Deoxynivalenol versus water on spikelets of the wheat line CM (Triticum aestivum) after 48 h

Deoxynivalenol (DON) is a trichothecene mycotoxin made by Fusarium graminearum, the cause of Fusarium head blight. It blocks protein synthesis on eukaryotic ribosomes and helps the fungus spread through the wheat ear. Ten central spikelets of flowering ears received 1 mg DON in total, or water as a mock, and were kept humid under a bag for a day. The treated ear section, including rachis, chaff and florets, was taken 48 h later for GC-MS profiling of primary metabolites. CM is the Fusarium-resistant parent line of the set.

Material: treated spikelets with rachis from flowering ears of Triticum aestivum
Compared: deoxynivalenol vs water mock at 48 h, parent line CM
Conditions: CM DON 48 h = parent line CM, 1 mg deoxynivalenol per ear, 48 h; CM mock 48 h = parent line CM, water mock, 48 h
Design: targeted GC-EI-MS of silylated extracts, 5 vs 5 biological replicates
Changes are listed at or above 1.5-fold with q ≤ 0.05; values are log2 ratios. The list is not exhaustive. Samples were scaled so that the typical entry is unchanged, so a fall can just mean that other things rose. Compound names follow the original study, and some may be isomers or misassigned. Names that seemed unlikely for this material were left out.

Of 49 compounds compared, 11 were higher and 1 lower in “CM DON 48 h” than in “CM mock 48 h”.

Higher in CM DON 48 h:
Molecule,Log2 fold change,Same direction in,q
Ornithine,+1.9,5/5,0.003
Putrescine,+1.8,5/5,0.0001
Isoleucine,+1.5,5/5,6e-05
Shikimic acid,+1.4,3/3,0.003
Quinic acid,+1.3,5/5,0.0002
Lysine,+1.3,5/5,0.0002
Phenylalanine,+1.2,5/5,6e-05
Proline,+1.2,5/5,6e-05
Valine,+0.9,5/5,0.002
Threonic acid,+0.9,5/5,0.0008
Tryptophan,+0.8,5/5,0.007

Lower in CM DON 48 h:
Compound,Log2 fold change,Same direction in,q
Urea,-0.8,5/5,0.007

The increases are mostly free amino acids, led by ornithine, lysine, isoleucine, valine and proline, along with putrescine. Phenylalanine, tryptophan, shikimic acid and quinic acid point to greater flux through the shikimate pathway. Urea falls.